Serum metabolite levels in Sprague-Dawley rats over 28 days of high-humidity exposure (LC-MS, positive mode)

Male Sprague-Dawley rats were housed at standard humidity (about 60%) or in a climate chamber at 90% relative humidity and 22 °C for 7, 14 or 28 days, and serum was profiled by untargeted reversed-phase LC-MS in positive ion mode. The work asks how prolonged high humidity, considered a pathogenic 'dampness' factor in traditional Chinese medicine, affects host metabolism and metabolites tied to the gut microbiota.

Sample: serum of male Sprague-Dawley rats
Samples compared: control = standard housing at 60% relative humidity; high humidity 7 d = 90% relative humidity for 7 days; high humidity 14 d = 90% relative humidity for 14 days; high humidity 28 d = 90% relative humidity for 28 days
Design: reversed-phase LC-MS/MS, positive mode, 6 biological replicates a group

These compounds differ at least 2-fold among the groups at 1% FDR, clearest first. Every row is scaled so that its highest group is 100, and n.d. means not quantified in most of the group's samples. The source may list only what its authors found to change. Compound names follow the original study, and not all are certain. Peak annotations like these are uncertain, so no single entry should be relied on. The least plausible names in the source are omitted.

Molecule	control	high humidity 7 d	high humidity 14 d	high humidity 28 d
Pipecolic acid	37	87	91	100
Carnitine	26	42	52	100
Choline	40	94	90	100
Valine	43	84	100	100
4-Pyridoxic acid	31	56	84	100
Histidine	43	75	84	100
Phenylacetylglycine	40	45	67	100
5-Hydroxyindoleacetic acid	49	71	100	61

Every metabolite listed is lowest in controls. Most climb progressively with longer exposure and peak at 28 days, including carnitine, 4-pyridoxic acid (a vitamin B6 breakdown product) and phenylacetylglycine, a glycine conjugate of a microbially derived phenylalanine product. 5-Hydroxyindoleacetic acid instead peaks at 14 days; note that one control group served for all time points, so age is not matched across groups.